# PE 15:0_16:0

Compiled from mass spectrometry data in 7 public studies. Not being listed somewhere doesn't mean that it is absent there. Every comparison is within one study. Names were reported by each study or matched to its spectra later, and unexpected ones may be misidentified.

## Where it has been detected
  saliva (Homo sapiens) — 1 study
  gingiva (Homo sapiens) — 1 study
  mycelium (Kitasatospora aureofaciens) — 1 study
  feces (Mus musculus) — 1 study
  colon contents (Mus musculus) — 1 study
  colon contents (Mus musculus with Trichinella spiralis) — 1 study
  rumen contents (Ovis aries) — 1 study

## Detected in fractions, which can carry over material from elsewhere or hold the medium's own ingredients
  cultured cells, extracellular vesicles (Bacillus cereus) — 1 study